== DG 18:0_22:4 ==

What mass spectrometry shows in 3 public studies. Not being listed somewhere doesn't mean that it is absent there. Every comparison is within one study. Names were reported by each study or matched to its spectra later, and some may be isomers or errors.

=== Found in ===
* gingiva (Homo sapiens)  1 study
* kidney (Mus musculus)  1 study

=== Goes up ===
* kidneys of male C57BL/6J mice | ischemia-reperfusion injury (45 days) vs uninjured, young mice | 1.8× (n=3)
* kidneys of male C57BL/6J mice | ischemia-reperfusion injury (45 days) vs uninjured, aged mice | 1.7× (n=3)
* megakaryocytes from bone marrow of C57BL/6J mice | day 7 thrombopoietin culture vs freshly isolated day 0 | 6.1× (n=3)